## Lipid composition of human OVCAR-8 ovarian carcinoma cells with non-targeting sgRNA, follow-up C8 positive-mode LC-MS

OVCAR-8 is a human high-grade serous ovarian carcinoma cell line. These cells carry a non-targeting CRISPR guide RNA and served as the control in follow-up experiments on MMD, its paralogue MMD2, and the arachidonoyl-transferase MBOAT7, all studied for their roles in phospholipid remodelling and ferroptosis. Whole-cell lipids were measured by reverse-phase LC-MS in positive ion mode. Most species are named by class plus total acyl carbons and double bonds.

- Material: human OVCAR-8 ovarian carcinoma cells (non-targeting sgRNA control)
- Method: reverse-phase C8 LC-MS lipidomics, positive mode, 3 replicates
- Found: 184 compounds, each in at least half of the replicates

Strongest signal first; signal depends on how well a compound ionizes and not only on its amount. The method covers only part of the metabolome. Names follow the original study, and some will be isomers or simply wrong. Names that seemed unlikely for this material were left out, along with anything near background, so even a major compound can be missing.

- PC 34:1
- PC 36:4
- PC 36:2
- PC 36:1
- PC 34:2
- PC 32:1
- SM 18:1;O2/16:0
- PS 36:1
- PC 32:0
- PC 36:3
- PC 38:4
- PC 34:0
- PC 38:6
- PC 30:0
- PS 34:1
- PC 38:2
- PE 36:2
- PE 38:6
- PS 36:2
- PC 38:3
- SM 18:1;O2/24:1
- PE 36:1
- PC 40:6
- PC 36:0
- PE 38:4
- SM 18:1;O2/18:0
- PE 38:5
- TG 52:2
- PC 34:3
- CE 22:6
- TG 54:2
- TG 54:3
- TG 52:1
- SM 18:1;O2/24:0
- TG 50:1
- SM 18:1;O2/22:0
- PC 32:2
- DG 34:1
- TG 50:2
- CE 18:1
- TG 52:3
- PS 40:6
- PC 30:1
- CE 20:4
- TG 48:1
- SM 18:1;O2/16:1
- SM 18:1;O2/14:0
- PE 34:2
- LPC 18:0
- TG 54:4
- PE 36:3
- DG 36:2
- DG 36:1
- TG 54:1
- LPC 16:0
- DG 34:0
- TG 56:7
- SM 18:1;O2/20:0
- TG 56:5
- TG 56:3
- DG 32:0
- SM 18:1;O2/18:1
- CE 18:2
- TG 56:4
- PI 38:4
- TG 56:6
- TG 50:0
- Cer 18:1;O2/24:0
- Cholesterol
- SM 18:1;O2/22:1
- TG 48:0
- PE 36:4
- TG 48:2
- TG 54:5
- CE 16:0
- PC 34:4
- TG 56:2
- PE 40:6
- CE 22:5
- PI 34:0
- TG 58:6
- Cer 18:1;O2/16:0
- CE 16:1
- TG 50:3
- TG 52:4
- TG 58:8
- CE 20:3
- PS 32:0
- TG 53:2
- LPC 22:5
- TG 46:1
- Cer 18:1;O2/24:1
- TG 54:6
- TG 51:2
- TG 52:0
- DG 34:2
- LPC 18:1
- PS 38:6
- PS 36:3
- TG 46:0
- DG 38:4
- DG 36:0
- PE 32:1
- TG 51:1
- PS 32:1
- CE 22:4
- TG 58:7
- CE 18:0
- TG 49:1
- MG 18:0
- Cer 18:1;O2/22:0
- TG 53:3
- CE 20:5
- DG 30:0
- TG 54:7
- DG 36:3
- TG 56:1
- TG 55:3
- TG 52:5
- TG 56:8
- TG 55:2
- TG 49:2
- PC 36:4;O
- CE 14:0
- TG 44:0
- TG 50:4
- DG 32:1
- TG 46:3
- TG 48:3
- TG 44:2
- TG 51:3
- TG 46:2
- CE 18:3
- LPC 22:4
- TG 58:9
- PI 36:2
- TG 47:1
- TG 52:6
- DG 38:5
- LPE 16:0
- Coenzyme Q10
- PI 34:1
- Sphingosine
- TG 47:0
- TG 44:1
- Palmitoylethanolamide
- TG 49:0
- TG 45:2
- TG 45:0
- LPC 16:1
- TG 51:0
- TG 47:2
- PS 38:4
- TG 42:0
- LPC 20:1
- TG 58:10
- PC 34:2;O
- LPC 22:6
- TG 45:1
- DG 32:2
- LPC 18:2
- DG 36:4
- TG 60:12
- TG 50:5
- PI 36:4
- LPC 20:0
- LPC 20:3
- PI 36:3
- TG 49:3
- TG 52:7
- LPE 18:0
- TG 54:8
- LPC 14:0
- TG 56:9
- PI 34:2
- TG 50:6
- DG 34:3
- LPE 18:1
- TG 48:4
- LPC 20:4
- TG 43:0
- LPC 24:0
- MG 20:4
- TG 58:11: found in 2 of 3

Phosphatidylcholines lead the list, with PC 34:1 first and PC 36:4 second. Phosphatidylserines such as PS 36:1 are also prominent, alongside sphingomyelins, phosphatidylethanolamines, triglycerides and cholesteryl esters. Positive-ion detection favours choline-containing lipids, so signal rank across classes does not reflect relative amounts.